Cinnamoylglycine

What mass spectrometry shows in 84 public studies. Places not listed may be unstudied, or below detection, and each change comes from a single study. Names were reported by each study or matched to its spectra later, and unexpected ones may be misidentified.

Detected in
• blood plasma (Homo sapiens) | 17 studies
• blood serum (Homo sapiens) | 12 studies
• urine (Homo sapiens) | 11 studies
• blood serum (Mus musculus) | 11 studies
• blood serum (Rattus norvegicus) | 5 studies
• feces (Mus musculus) | 3 studies
• blood serum (Ovis aries) | 3 studies
• blood serum (Bos taurus) | 2 studies
• feces (Homo sapiens) | 2 studies
• gastrocnemius muscle (Mus musculus) | 2 studies
• blood plasma (Mus musculus) | 2 studies
• milk (Bos taurus) | 1 study
• blood plasma (Capra hircus) | 1 study
• blood serum (Capra hircus) | 1 study
• breast milk (Homo sapiens) | 1 study
• patient-derived xenograft tumor (Homo sapiens with Mus musculus) | 1 study
• duodenal contents (Mus musculus) | 1 study
• jejunal contents (Mus musculus) | 1 study
• ileal contents (Mus musculus) | 1 study
• colon contents (Mus musculus) | 1 study
• cecal contents (Mus musculus) | 1 study
• lung (Mus musculus) | 1 study
• prostate (Mus musculus) | 1 study
• placenta (Mus musculus) | 1 study
• fetal serum (Mus musculus) | 1 study
• heart (Mus musculus) | 1 study
• quadriceps muscle (Mus musculus) | 1 study
• blood plasma (Ovis aries) | 1 study
• urine (Rattus norvegicus) | 1 study
• blood plasma (Rattus norvegicus) | 1 study
• blood serum (Sus scrofa) | 1 study
• blood plasma (Sus scrofa) | 1 study
• heart (Sus scrofa) | 1 study

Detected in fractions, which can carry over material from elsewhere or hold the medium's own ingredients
• urine, extracellular vesicles (Homo sapiens) | 1 study

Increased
• Baoyuan Decoction vs untreated, both in forced-swimming fatigue [serum of Sprague-Dawley rats]: 3.2x (n=3)
• high-fat diet vs standard diet, NQO1 transgenic [blood serum of adult male C57BL/6J mice]: 2.6x (n=5)
• end-stage renal disease vs healthy [blood serum of adults]: 3.2x (n=68)
• calorie restriction (fasted overnight) vs ad libitum feeding (not fasted) [blood serum of 87-week-old female C57BL/6J mice]: 1.9x (n=8)
• infants vs their mothers, 3 months postpartum [stool of human infants vs stool of postpartum mothers]: 2x (n=41)

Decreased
• ultra-processed diet vs unprocessed diet (2 weeks each, crossover) [fasting blood plasma of adults in an inpatient feeding trial]: 2.9x (n=20)
• transplant recipients at acute GvHD onset vs healthy sibling donors [EDTA blood plasma of adults]: 1.6x (n=12)
• transplant recipients without GVHD (day 90) vs healthy sibling donors [human EDTA blood plasma from adults in HLA-identical sibling stem cell transplant pairs]: 3.2x (n=30)
• transplant recipients at acute GVHD onset vs healthy sibling donors [human EDTA blood plasma from adults in HLA-identical sibling stem cell transplant pairs]: 7.9x (n=26)
• surgically induced knee osteoarthritis vs normal control [blood plasma of female Sprague Dawley rats]: 1.7x (n=6)
• high-fat diet vs normal diet, both with LPS [blood serum of LPS-treated mice]: 11x (n=6)
• fatal vs asymptomatic COVID-19 [serum of adult COVID-19 patients without major comorbidities]: 3x (n=16)
• summer heat stress vs normal conditions, growing heifers [blood serum of Holstein dairy cattle]: 3.1x (n=6)
• heifers vs growing heifers, both under normal conditions [blood serum of Holstein dairy cattle]: 2x (n=6)
• ErbB2 knock-in plus ERRα knockout vs ErbB2 knock-in alone [hearts of 15-week-old male FVB mice]: 1.8x (n=8)
• yogurt (fermented) vs non-fermented milk [lyophilized dairy products made from cow's milk]: 2.1x (n=5)
• kidney transplant recipients vs dialysis patients [renal cyst fluid from nephrectomized kidneys of patients with autosomal dominant polycystic kidney disease]: 80x (n=13)
• ultra-processed diet vs unprocessed diet (2 weeks each, crossover) [urine (spot and 24-h) of adults in an inpatient feeding trial]: 2.9x (n=20)